Trehalose 6-phosphate

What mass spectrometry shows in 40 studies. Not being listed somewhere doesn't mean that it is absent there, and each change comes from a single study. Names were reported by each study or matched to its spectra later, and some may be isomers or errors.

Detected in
- cultured cells (Saccharomyces cerevisiae): 2 studies
- cultured cells (Schizosaccharomyces pombe): 2 studies
- mycelium (Acrophialophora levis): 1 study
- hindgut (Apis mellifera): 1 study
- root (Arabidopsis thaliana): 1 study
- mycelium (Aspergillus fumigatus): 1 study
- fruiting body (Auricularia heimuer): 1 study
- taproot (Beta vulgaris): 1 study
- midgut (Bombyx mori): 1 study
- whole organism (Bombyx mori): 1 study
- whole larva (Bombyx mori): 1 study
- milk (Bos taurus): 1 study
- young adult (Caenorhabditis elegans): 1 study
- cultured cells (Candida glabrata): 1 study
- shoot apical meristem (Carica papaya): 1 study
- root (Cucurbita pepo): 1 study
- mycelium (Diaporthe nobilis with Bacillus velezensis): 1 study
- head (Drosophila melanogaster): 1 study
- muscle (Drosophila melanogaster): 1 study
- leaf (Ginkgo biloba): 1 study
- mycelium (Glomerella cingulata): 1 study
- cultured cells (Komagataella phaffii): 1 study
- bud (Lycium barbarum): 1 study
- forewing (Lycorma delicatula): 1 study
- feces (Mus musculus): 1 study
- rhizome (Paris polyphylla): 1 study
- cultured cells (Pseudomonas aeruginosa): 1 study
- leaf (Solanum tuberosum): 1 study
- cultured cells (Streptomyces clavuligerus): 1 study
- cultured cells (Streptomyces coelicolor): 1 study
- cultured cells (Streptomyces virginiae): 1 study
- pupa (Telenomus remus): 1 study
- fruiting body (Tremella fuciformis): 1 study
- cultured cells (Trichosporon asahii): 1 study
- leaf (Vitis vinifera): 1 study
- leaf (Zea mays): 1 study
- supragingival dental plaque (microbial community with Homo sapiens): 1 study

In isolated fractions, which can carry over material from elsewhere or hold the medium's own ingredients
- cultured cells, outer membrane vesicles (Escherichia coli): 1 study

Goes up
- ASN2 deletion vs wild type, in Candida glabrata cells cultured in DMEM for 3 h: 11-fold (n=6)
- confrontation culture with fungal pathogen vs KH13 grown alone, in mycelium of Streptomyces strain KH13 (Streptomyces virginiae) scraped from CPDA plates: 1.8-fold (n=3)
- PEG-6000 osmotic stress (48 h) vs before treatment, in leaves of Zea mays B73 seedlings: 2.2-fold (n=3)
- 6 months vs 0 months of storage at 2 °C, cultivar Yanlong, in kernels of Chinese chestnut (Castanea mollissima) nuts stored at 2 °C: 10-fold (n=3)
- 6 months vs 0 months of storage at 2 °C, cultivar Yanshanzaofeng, in kernels of Chinese chestnut (Castanea mollissima) nuts stored at 2 °C: 6.3-fold (n=3)
- 200 mM NaCl vs water (1 day), in roots of Cucurbita pepo cv. Xinhu 105 seedlings: 4.7-fold (n=3)

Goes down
- 1 mM L-asparagine vs unsupplemented, both ASN2 deletion, in Candida glabrata cells cultured in DMEM for 3 h: 7.2-fold (n=6)
- fluconazole-resistant vs fluconazole-sensitive strain, both untreated, in Trichosporon asahii yeast cells cultured in YPD medium: 1.5-fold (n=6)
- hydrogen-rich water vs water, both with 200 mM NaCl (1 day), in roots of Cucurbita pepo cv. Xinhu 105 seedlings: 1.7-fold (n=3)